CAR 4:0 (entries 1 to 190 of 381)

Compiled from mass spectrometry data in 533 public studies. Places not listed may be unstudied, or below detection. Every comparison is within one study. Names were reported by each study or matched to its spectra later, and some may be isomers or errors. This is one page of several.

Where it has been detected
- blood serum (Mus musculus): 45 studies
- blood serum (Homo sapiens): 44 studies
- blood plasma (Homo sapiens): 42 studies
- feces (Mus musculus): 30 studies
- liver (Mus musculus): 25 studies
- feces (Homo sapiens): 19 studies
- blood serum (Rattus norvegicus): 15 studies
- blood plasma (Mus musculus): 14 studies
- brain (Mus musculus): 10 studies
- urine (Homo sapiens): 9 studies
- blood (Homo sapiens): 8 studies
- heart (Mus musculus): 7 studies
- saliva (Homo sapiens): 4 studies
- cecal contents (Mus musculus): 4 studies
- liver (Rattus norvegicus): 4 studies
- blood serum (Bos taurus): 3 studies
- milk (Bos taurus): 3 studies
- breast milk (Homo sapiens): 3 studies
- red blood cells (Homo sapiens): 3 studies
- cerebral cortex (Mus musculus): 3 studies
- colon contents (Mus musculus): 3 studies
- hippocampus (Mus musculus): 3 studies
- intestinal contents (Mus musculus): 3 studies
- gastrocnemius muscle (Mus musculus): 3 studies
- blood serum (Ovis aries): 3 studies
- feces (Rattus norvegicus): 3 studies
- blood serum (Sus scrofa): 3 studies
- blood plasma (Sus scrofa): 3 studies
- blood plasma (Bos taurus): 2 studies
- rumen fluid (Bos taurus): 2 studies
- rumen fluid (Capra hircus): 2 studies
- liver (Eleutheronema tetradactylum): 2 studies
- blood serum (Gallus gallus): 2 studies
- cecal contents (Gallus gallus): 2 studies
- HCT116 cells (Homo sapiens): 2 studies
- HEK293 cells (Homo sapiens): 2 studies
- seminal plasma (Homo sapiens): 2 studies
- MDA-MB-231 cells (Homo sapiens): 2 studies
- U2OS cells (Homo sapiens): 2 studies
- A549 cells (Homo sapiens): 2 studies
- dried blood spot (Homo sapiens): 2 studies
- AGS cells (Homo sapiens): 2 studies
- cerebrospinal fluid (Homo sapiens): 2 studies
- synovial fluid (Homo sapiens): 2 studies
- lung (Mus musculus): 2 studies
- skin (Mus musculus): 2 studies
- tumor-associated macrophages (Mus musculus): 2 studies
- heart left ventricle (Mus musculus): 2 studies
- hepatocellular carcinoma (Mus musculus): 2 studies
- colon (Mus musculus): 2 studies
- skeletal muscle (Mus musculus): 2 studies
- quadriceps muscle (Mus musculus): 2 studies
- rumen fluid (Ovis aries): 2 studies
- longissimus dorsi muscle (Ovis aries): 2 studies
- cecal contents (Rattus norvegicus): 2 studies
- esophagus (Rattus norvegicus): 2 studies
- blood plasma (Rattus norvegicus): 2 studies
- heart (Sus scrofa): 2 studies
- immature Sertoli cells (Sus scrofa): 2 studies
- biceps femoris muscle (Sus scrofa): 2 studies
- feces (Sus scrofa): 2 studies
- milk (Sus scrofa): 2 studies
- salivary gland (Aedes aegypti): 1 study
- whole body minus foot (Aequiyoldia eightsii): 1 study
- milk (Ailuropoda melanoleuca): 1 study
- skin (Anas platyrhynchos): 1 study
- hindgut (Apis mellifera): 1 study
- abdomen (Apis mellifera): 1 study
- liver (Aquarana catesbeiana): 1 study
- coelomic fluid (Azumapecten farreri): 1 study
- Malpighian tubules (Bombyx mori): 1 study
- whole larva (Bombyx mori): 1 study
- liver (Bos grunniens): 1 study
- milk (Bos grunniens): 1 study
- jejunum (Bos grunniens): 1 study
- jejunum (Bos grunniens with Escherichia coli): 1 study
- jejunum (Bos grunniens with Escherichia coli with Pediococcus pentosaceus): 1 study
- rumen epithelium (Bos taurus): 1 study
- rectal contents (Bos taurus): 1 study
- jejunal contents (Bos taurus): 1 study
- milk (Bubalus bubalis): 1 study
- whole organism (Caenorhabditis elegans): 1 study
- young adult (Caenorhabditis elegans): 1 study
- milk (Camelus bactrianus): 1 study
- blood plasma (Canis lupus familiaris): 1 study
- blood plasma (Capra hircus): 1 study
- semen (Capra hircus): 1 study
- skeletal muscle (Capra hircus): 1 study
- testis (Capra hircus): 1 study
- blood serum (Capra hircus): 1 study
- milk (Capra hircus): 1 study
- ovary (Capra hircus): 1 study
- perilymph (Cavia porcellus): 1 study
- feces (Cervus elaphus): 1 study
- antler tip mesenchyme (Cervus nippon): 1 study
- sperm (Crassostrea gigas): 1 study
- oocytes (Crassostrea gigas): 1 study
- CHO cells (Cricetulus griseus): 1 study
- hindgut (Cyprinus carpio): 1 study
- hindgut (Cyprinus carpio with Aeromonas hydrophila): 1 study
- intestinal contents (Cyprinus carpio): 1 study
- larva (Danio rerio): 1 study
- intestine (Danio rerio): 1 study
- synthetic cloud water microcosm (Dioszegia hungarica with Pseudomonas syringae with Pseudomonas graminis with Rhodococcus qingshengii): 1 study
- carcass (Drosophila melanogaster): 1 study
- intestine (Eleutheronema tetradactylum): 1 study
- epidermis (Epinephelus fuscoguttatus x Epinephelus lanceolatus): 1 study
- milk (Equus asinus): 1 study
- blood plasma (Equus caballus): 1 study
- milk (Equus caballus): 1 study
- hepatopancreas (Eriocheir sinensis): 1 study
- cultured cells (Euglena gracilis): 1 study
- blood serum (Felis catus): 1 study
- mycelium (Fusarium oxysporum): 1 study
- blood plasma (Gallus gallus): 1 study
- breast muscle (Gallus gallus): 1 study
- cecum (Gallus gallus): 1 study
- jejunal contents (Gallus gallus): 1 study
- liver (Gallus gallus): 1 study
- subcutaneous adipose tissue (Gallus gallus domesticus): 1 study
- hemolymph (Glossina morsitans morsitans): 1 study
- SiHa cells (Homo sapiens): 1 study
- heart (Homo sapiens): 1 study
- HONE-1 cells (Homo sapiens): 1 study
- T47D cells (Homo sapiens): 1 study
- myometrium (Homo sapiens): 1 study
- HAP1 cells (Homo sapiens): 1 study
- colorectal tumor (Homo sapiens): 1 study
- carotid atherosclerotic plaque (Homo sapiens): 1 study
- HepG2 cells (Homo sapiens): 1 study
- nasal lavage fluid (Homo sapiens): 1 study
- iPSC-derived neural cells (Homo sapiens): 1 study
- vagina (Homo sapiens): 1 study
- H1792 cells (Homo sapiens): 1 study
- colostrum (Homo sapiens): 1 study
- breast cancer cell lines (Homo sapiens): 1 study
- engineered heart tissue (Homo sapiens): 1 study
- diabetic foot ulcer (Homo sapiens with Staphylococcus aureus): 1 study
- colon (Homo sapiens): 1 study
- THLE-2 cells (Homo sapiens): 1 study
- NCI-H460 cells (Homo sapiens): 1 study
- HEC-1-B cells (Homo sapiens): 1 study
- HEK293T cells (Homo sapiens): 1 study
- left atrial appendage (Homo sapiens): 1 study
- tear fluid (Homo sapiens): 1 study
- monocytes (Homo sapiens): 1 study
- skin fibroblasts (Homo sapiens): 1 study
- N/TERT-1 cells (Homo sapiens): 1 study
- A549 cells (Homo sapiens with Alphainfluenzavirus influenzae): 1 study
- 786-O xenograft tumor (Homo sapiens with Mus musculus): 1 study
- kidney (Homo sapiens): 1 study
- vitreous humor (Homo sapiens): 1 study
- biliary organoids (Homo sapiens): 1 study
- Hep3B cells (Homo sapiens): 1 study
- podocytes (Homo sapiens): 1 study
- SH-SY5Y cells (Homo sapiens): 1 study
- gastric cancer cell lines (Homo sapiens): 1 study
- corneal epithelial cells (Homo sapiens): 1 study
- corneal epithelial cells (Homo sapiens with Panax notoginseng): 1 study
- A2780/DDP cells (Homo sapiens): 1 study
- breast (Homo sapiens): 1 study
- bronchial epithelial lining fluid (Homo sapiens): 1 study
- sputum (Homo sapiens): 1 study
- Ramos cells (Homo sapiens): 1 study
- colorectal cancer organoids (Homo sapiens): 1 study
- B cells (Homo sapiens with Human gammaherpesvirus 4): 1 study
- PC-3M cells (Homo sapiens): 1 study
- ciPTEC cells (Homo sapiens): 1 study
- skin (Homo sapiens): 1 study
- patient-derived xenograft tumor (Homo sapiens with Mus musculus): 1 study
- breast tumor (Homo sapiens): 1 study
- meconium (Homo sapiens): 1 study
- cerebrospinal fluid (Homo sapiens with Trypanosoma brucei): 1 study
- blood plasma (Homo sapiens with Trypanosoma brucei): 1 study
- THP-1 cells (Homo sapiens): 1 study
- oropharynx (Homo sapiens): 1 study
- uterine fluid (Homo sapiens): 1 study
- semen (Homo sapiens): 1 study
- MCF-7 cells (Homo sapiens): 1 study
- ciPTEC-14.4 cells (Homo sapiens): 1 study
- milk (Homo sapiens): 1 study
- skeletal muscle (Homo sapiens): 1 study
- esophageal squamous cell carcinoma cells (Homo sapiens): 1 study
- glioblastoma xenograft (Homo sapiens with Mus musculus): 1 study
- H9 embryonic stem cells (Homo sapiens): 1 study
- regulatory T cells (Homo sapiens): 1 study
- colorectum (Homo sapiens): 1 study
- OVCAR-8 cells (Homo sapiens): 1 study
- 786-O cells (Homo sapiens): 1 study
- follicular fluid (Homo sapiens): 1 study